# Procyanidin B2

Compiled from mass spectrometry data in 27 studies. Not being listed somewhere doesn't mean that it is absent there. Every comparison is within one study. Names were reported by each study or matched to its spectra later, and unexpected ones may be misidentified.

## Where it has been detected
* needle (Cryptomeria fortunei): 3 studies
* leaf (Camellia sinensis): 2 studies
* fruit and vegetable juice (Malus domestica with Brassica oleracea with Rubus fruticosus with Citrus aurantiifolia with Zingiber officinale): 2 studies
* leaf (Vitis vinifera): 2 studies
* wine (Vitis vinifera): 2 studies
* tea infusion (Camellia sinensis): 1 study
* tuber (Dioscorea polystachya): 1 study
* root (Fragaria x ananassa): 1 study
* leaf (Ginkgo biloba): 1 study
* leaf (Kandelia obovata): 1 study
* root (Prunus mume with Prunus persica): 1 study
* root (Prunus mume): 1 study
* callus (Rhododendron bailiense): 1 study
* petal (Rosa chinensis): 1 study
* bark (Salix integra): 1 study
* bark (Salix miyabeana): 1 study
* flower (Salix songarica): 1 study
* leaf (Salix songarica): 1 study
* bark (Salix × jiangsuensis): 1 study
* bark (Ulmus parvifolia): 1 study
* seed (Ulmus parvifolia): 1 study
* seed (Vicia faba): 1 study
* grape juice (Vitis labrusca): 1 study
* berry (Vitis vinifera): 1 study

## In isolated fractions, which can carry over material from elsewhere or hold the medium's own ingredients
* root, root exudate (Prunus persica): 1 study

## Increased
* exocarp of developing Juglans mandshurica fruit | 70 vs 30 days after pollination | 17-fold (n=3)
* exocarp of developing Juglans mandshurica fruit | 90 vs 30 days after pollination | 24-fold (n=3)
* tubers of 'Tiegun' yam (Dioscorea polystachya) | 120 vs 90 days after planting | 73-fold (n=6)
* tubers of 'Tiegun' yam (Dioscorea polystachya) | 150 vs 90 days after planting | 110-fold (n=6)
* tubers of 'Tiegun' yam (Dioscorea polystachya) | 180 vs 90 days after planting | 210-fold (n=6)

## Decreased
* seedling-derived callus of Rhododendron bailiense | light (14 h light/10 h dark, 40 days) vs continuous darkness | 4.5-fold (n=6)
* developing seeds of Vicia faba | 45 vs 30 days after anthesis, grain cultivar QiDou No.2 | 2200-fold (n=6)
* developing seeds of Vicia faba | 45 vs 30 days after anthesis, vegetable cultivar TongCanXian No.7 | 1700-fold (n=6)